Inositol 1-phosphate

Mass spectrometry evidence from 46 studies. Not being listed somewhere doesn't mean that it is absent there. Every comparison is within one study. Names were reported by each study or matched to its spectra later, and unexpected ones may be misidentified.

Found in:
liver (Mus musculus)	3 studies
gastrocnemius muscle (Mus musculus)	2 studies
brain (Mus musculus)	2 studies
salivary gland (Aedes aegypti)	1 study
seed (Amaranthus caudatus)	1 study
seed (Amaranthus cruentus)	1 study
seed (Amaranthus hypochondriacus)	1 study
root (Arabidopsis thaliana)	1 study
leaf (Arabidopsis thaliana)	1 study
shoot (Arabidopsis thaliana)	1 study
taproot (Beta vulgaris)	1 study
biofilm (Candida albicans)	1 study
biofilm (Candida albicans with Staphylococcus aureus)	1 study
cultured cells (Candida glabrata)	1 study
whole body (Drosophila melanogaster)	1 study
hepatopancreas (Eriocheir sinensis)	1 study
cecal contents (Gallus gallus)	1 study
HEK293 cells (Homo sapiens)	1 study
diabetic foot ulcer (Homo sapiens with Staphylococcus aureus)	1 study
biliary organoids (Homo sapiens)	1 study
breast milk (Homo sapiens)	1 study
patient-derived xenograft tumor (Homo sapiens with Mus musculus)	1 study
breast tumor (Homo sapiens)	1 study
MCF-7 cells (Homo sapiens)	1 study
MDA-MB-231 cells (Homo sapiens)	1 study
glioblastoma xenograft (Homo sapiens with Mus musculus)	1 study
colorectum (Homo sapiens)	1 study
pancreas (Homo sapiens)	1 study
Panc 10.05 cells (Homo sapiens)	1 study
ISE6 cells (Ixodes scapularis)	1 study
ISE6 cells (Ixodes scapularis with Anaplasma phagocytophilum)	1 study
ISE6 cells (Ixodes scapularis with Borrelia burgdorferi)	1 study
ISE6 cells (Ixodes scapularis with Rickettsia buchneri)	1 study
whole plant (Lemna aequinoctialis)	1 study
shoot (Lotus burttii)	1 study
shoot (Lotus filicaulis)	1 study
heart left ventricle (Mus musculus)	1 study
RAW264.7 cells (Mus musculus)	1 study
MSIE cells (Mus musculus)	1 study
cecal contents (Mus musculus)	1 study
mammary epithelial organoids (Mus musculus)	1 study
lung (Mus musculus)	1 study
epididymal white adipose tissue (Mus musculus)	1 study
visceral white adipose tissue (Mus musculus)	1 study
prostate (Mus musculus)	1 study
placenta (Mus musculus)	1 study
embryonic fibroblasts (Mus musculus)	1 study
striatum (Mus musculus)	1 study
heart (Mus musculus)	1 study
quadriceps muscle (Mus musculus)	1 study
phloem (Populus tremula)	1 study
cambium (Populus tremula)	1 study
expanding xylem (Populus tremula)	1 study
mature xylem (Populus tremula)	1 study
blood plasma (Rattus norvegicus)	1 study
cultured cells (Saccharomyces cerevisiae)	1 study
midgut (Sesamia inferens)	1 study
tuber (Solanum tuberosum)	1 study
heart (Sus scrofa)	1 study
mycelium (Verticillium dahliae)	1 study
leaf (Vitis vinifera)	1 study

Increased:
myocardial ischemia-reperfusion (infarct border zone) vs sham, in left ventricular myocardium of male C57BL/6J mice: 1.5× (n=8)
2 mM butyrate (2 days) vs untreated, in immortalized mouse small intestinal epithelial (MSIE) cells: 1.7× (n=4)

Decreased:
Hi-MYC vs wild type, both on control diet, in dorsolateral prostate lobes of 24-week-old FVB mice: 2.5× (n=6)
Hi-MYC vs wild type, both on high-fat diet, in dorsolateral prostate lobes of 24-week-old FVB mice: 1.7× (n=6)
1 µM coronatine from day 28 vs untreated, harvested on day 32, in whole plants of Lemna paucicostata (Lemna aequinoctialis) grown in liquid half-strength MS medium: 1.9× (n=4)